N,N'-Diacetylchitobiose

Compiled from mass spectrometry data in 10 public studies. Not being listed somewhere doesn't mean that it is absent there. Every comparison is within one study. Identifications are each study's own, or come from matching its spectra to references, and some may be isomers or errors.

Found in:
cecal contents (Mus musculus) | 2 studies
salivary gland (Aedes aegypti) | 1 study
milk (Bos taurus) | 1 study
feces (Felis catus) | 1 study
feces (Homo sapiens) | 1 study
feces (Mus musculus) | 1 study
cecal content (Rattus norvegicus) | 1 study
cultured cells (Saccharomyces cerevisiae) | 1 study
cultured cells (Thalassiosira pseudonana) | 1 study

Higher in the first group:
Charles River (hyperparasitemia-susceptible) vs Jackson (resistant) vendor mice, in cecal content of 7-week-old female C57BL/6 mice: 2.9× (n=6)
antibiotic treatment vs untreated, in feces of female C57BL/6J mice: 15× (n=8)

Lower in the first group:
saturating light vs low light, both cobalamin replete, in cultures of the diatom Thalassiosira pseudonana CCMP1335: 9× (n=3)